**Phe-Ala**

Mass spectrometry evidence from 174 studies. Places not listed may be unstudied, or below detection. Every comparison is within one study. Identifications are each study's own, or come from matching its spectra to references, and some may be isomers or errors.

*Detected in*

- feces (Mus musculus): 26 studies
- feces (Homo sapiens): 16 studies
- liver (Mus musculus): 11 studies
- blood serum (Homo sapiens): 4 studies
- cecal contents (Mus musculus): 4 studies
- blood serum (Mus musculus): 3 studies
- brain (Mus musculus): 3 studies
- longissimus dorsi muscle (Ovis aries): 3 studies
- leaf (Arabidopsis thaliana): 2 studies
- blood plasma (Homo sapiens): 2 studies
- intestinal contents (Larimichthys crocea): 2 studies
- colon contents (Mus musculus): 2 studies
- intestinal contents (Mus musculus): 2 studies
- skeletal muscle (Mus musculus): 2 studies
- gastrocnemius muscle (Mus musculus): 2 studies
- quadriceps muscle (Mus musculus): 2 studies
- heart (Mus musculus): 2 studies
- cecal content (Rattus norvegicus): 2 studies
- intestinal contents (Acrossocheilus fasciatus): 1 study
- salivary gland (Aedes aegypti): 1 study
- cultured cells (Alexandrium pacificum): 1 study
- leaf (Amaranthus caudatus): 1 study
- leaf (Arabidopsis thaliana with Botrytis cinerea): 1 study
- whole plant (Arabidopsis thaliana): 1 study
- leaf (Arabidopsis thaliana with Pseudomonas syringae): 1 study
- fruiting body (Auricularia heimuer): 1 study
- leaf (Avena sativa): 1 study
- coelomic fluid (Azumapecten farreri): 1 study
- cultured cells (Bacillus siamensis): 1 study
- midgut (Bombyx mori): 1 study
- rumen fluid (Bos grunniens): 1 study
- jejunum (Bos grunniens): 1 study
- jejunum (Bos grunniens with Escherichia coli): 1 study
- jejunum (Bos grunniens with Escherichia coli with Pediococcus pentosaceus): 1 study
- jejunal contents (Bos taurus): 1 study
- semen (Capra hircus): 1 study
- shoot apical meristem (Carica papaya): 1 study
- antler tip mesenchyme (Cervus nippon): 1 study
- seed (Chenopodium quinoa): 1 study
- pistil (Clematis): 1 study
- root (Cucurbita pepo): 1 study
- hindgut (Cyprinus carpio): 1 study
- hindgut (Cyprinus carpio with Aeromonas hydrophila): 1 study
- intestinal contents (Cyprinus carpio): 1 study
- brain (Eleutheronema tetradactylum): 1 study
- liver (Eleutheronema tetradactylum): 1 study
- cultured cells (Escherichia coli): 1 study
- feces (Felis catus): 1 study
- cecal contents (Gallus gallus): 1 study
- cecum (Gallus gallus): 1 study
- jejunal contents (Gallus gallus): 1 study
- cultured cells (Hannaella zeae): 1 study
- HEK293 cells (Homo sapiens): 1 study
- HepG2 cells (Homo sapiens): 1 study
- vagina (Homo sapiens): 1 study
- colostrum (Homo sapiens): 1 study
- urine (Homo sapiens): 1 study
- stomach (Homo sapiens): 1 study
- AGS cells (Homo sapiens): 1 study
- saliva (Homo sapiens): 1 study
- left atrial appendage (Homo sapiens): 1 study
- skin fibroblasts (Homo sapiens): 1 study
- A549 cells (Homo sapiens): 1 study
- A549 cells (Homo sapiens with Alphainfluenzavirus influenzae): 1 study
- biliary organoids (Homo sapiens): 1 study
- colon (Homo sapiens): 1 study
- bronchial epithelial lining fluid (Homo sapiens): 1 study
- sputum (Homo sapiens): 1 study
- PC-3M cells (Homo sapiens): 1 study
- skin (Homo sapiens): 1 study
- patient-derived xenograft tumor (Homo sapiens with Mus musculus): 1 study
- breast tumor (Homo sapiens): 1 study
- leukocytes (Homo sapiens): 1 study
- MCF-7 cells (Homo sapiens): 1 study
- glioblastoma xenograft (Homo sapiens with Mus musculus): 1 study
- synovial fluid (Homo sapiens): 1 study
- hepatopancreas (Macrobrachium rosenbergii): 1 study
- flower bud (Malus domestica): 1 study
- intestinal contents (Micropterus salmoides): 1 study
- hematopoietic stem cells (Mus musculus): 1 study
- MPC-5 cells (Mus musculus): 1 study
- heart left ventricle (Mus musculus): 1 study
- hippocampus (Mus musculus): 1 study
- feces (Mus musculus with Rhizopus microsporus): 1 study
- hepatocellular carcinoma (Mus musculus): 1 study
- feces (Mus musculus with Limosilactobacillus fermentum): 1 study
- subcutaneous adipose tissue (Mus musculus): 1 study
- lung (Mus musculus): 1 study
- stomach (Mus musculus): 1 study
- NIH-3T3 cells (Mus musculus): 1 study
- placenta (Mus musculus): 1 study
- embryonic fibroblasts (Mus musculus): 1 study
- bone marrow-derived macrophages (Mus musculus): 1 study
- striatum (Mus musculus): 1 study
- leaf (Nicotiana tabacum): 1 study
- root (Nicotiana tabacum): 1 study
- longissimus dorsi muscle (Oryctolagus cuniculus): 1 study
- rumen fluid (Ovis aries): 1 study
- rhizome (Paris fargesii): 1 study
- rhizome (Paris forrestii): 1 study
- rhizome (Paris polyphylla): 1 study
- rhizome (Paris polyphylla var. yunnanensis): 1 study
- cultured cells (Proteus mirabilis): 1 study
- colon (Rattus norvegicus): 1 study
- feces (Rattus norvegicus): 1 study
- INS-1 cells (Rattus norvegicus): 1 study
- midgut (Sesamia inferens): 1 study
- shoot (Solanum tuberosum): 1 study
- cultured cells (Streptomyces virginiae): 1 study
- oocytes (Sus scrofa): 1 study
- jejunum (Sus scrofa): 1 study
- heart (Sus scrofa): 1 study
- leaf (Vitis vinifera): 1 study
- leaf (Zea mays): 1 study
- pasture forage (microbial community): 1 study
- forest soil (microbial community): 1 study
- fermented soybean (microbial community with Glycine max): 1 study
- stinky tofu brine (microbial community with Glycine max): 1 study

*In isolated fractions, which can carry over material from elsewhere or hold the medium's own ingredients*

- cultured cells, extracellular vesicles (Alicyclobacillus acidoterrestris): 1 study
- cell suspension culture, soluble fraction (Arabidopsis thaliana): 1 study
- cultured cells, culture medium (Enterococcus faecium): 1 study
- root, root exudates (Glycine max): 1 study
- cultured cells, culture medium (Lacticaseibacillus rhamnosus): 1 study
- cultured cells, culture medium (Limosilactobacillus fermentum): 1 study
- cultured cells, culture medium (Rhizopus microsporus): 1 study
- cultured cells, culture medium (Saccharomyces cerevisiae): 1 study
- cultured cells, culture medium (Saccharomyces cerevisiae with Weissella confusa): 1 study
- cultured cells, extracellular vesicles (Shewanella oneidensis): 1 study
- cultured cells, culture medium (Streptomyces sp. HU2014): 1 study
- cultured cells, culture medium (Weissella confusa): 1 study

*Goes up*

- LPS+OVA airway inflammation vs PBS control, females [caecal contents of juvenile BALB/c mice]: 1.9-fold (n=5)
- Pkm2 knockout (4-hydroxytamoxifen-induced Cre-ER) vs wild type [immortalized mouse embryonic fibroblasts (Pkm2 floxed, Cre-ER)]: 3.2-fold (n=4)
- antibiotic treatment vs untreated [feces of female C57BL/6J mice]: 3.3-fold (n=8)
- day 5 pre-fermentation vs day 0 steamed beans [black soybeans during Sojae Semen Praeparatum fermentation]: 9.2-fold (n=3)
- day 20 post-fermentation vs day 0 steamed beans [black soybeans during Sojae Semen Praeparatum fermentation]: 14-fold (n=3)
- ErbB2 knock-in plus ERRα knockout vs wild type [hearts of 15-week-old male FVB mice]: 2-fold (n=8)
- cultivar Emerald Tassels vs Coral Fountain [leaves of 2-month-old greenhouse-grown Amaranthus caudatus plants]: 10-fold (n=3)
- cigarette smoke vs filtered air, 6 months [lung of female ApoE-/- mice]: 1.8-fold (n=9)
- 30 days vs 0 days of fermentation [Changsha stinky tofu fermentation brine]: 4.2-fold (n=6)
- 45 days vs 0 days of fermentation [Changsha stinky tofu fermentation brine]: 7.3-fold (n=6)
- 60 days vs 0 days of fermentation [Changsha stinky tofu fermentation brine]: 7-fold (n=6)

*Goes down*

- influenza A H1N1 (WSN) infection vs mock [human A549 lung adenocarcinoma cells]: 2.5-fold (n=6)
- postnatal day 56 vs postnatal day 21, vehicle-treated [mid-brain segment including basal ganglia of C57BL/6 mice]: 1.6-fold (n=6)
- esca scorched leaves vs healthy vines [leaves of field-grown Vitis vinifera 'Malvasia Fina' vines]: 2.2-fold (n=6)
- smoking cessation after 3 months vs continued cigarette smoke, 6 months [lung of female ApoE-/- mice]: 2.1-fold (n=9)
- methylation-defective PKM2 (3RK) vs wild-type PKM2, both re-expressed in PKM2 knockout cells [human MCF-7 breast cancer cells]: 2-fold (n=4)
- angiotensin II vs untreated [mouse MPC-5 podocyte cells]: 8.3-fold (n=3)
- Pgk1 knockout vs control [mouse MPC-5 podocyte cells]: 10-fold (n=3)
- KMT9α siRNA knockdown vs control siRNA (72 h) [human PC-3M prostate cancer cells]: 3-fold (n=6)